# TG 18:1_33:0

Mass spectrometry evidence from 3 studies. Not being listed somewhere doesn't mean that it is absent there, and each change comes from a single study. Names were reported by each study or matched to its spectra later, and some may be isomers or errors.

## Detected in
  blood serum (Homo sapiens)  1 study
  blood plasma (Homo sapiens)  1 study
  EO771 cells (Mus musculus)  1 study

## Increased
  EDTA blood plasma of adults | 6 months after COVID-19 hospitalization vs healthy controls | 1.8x (n=28)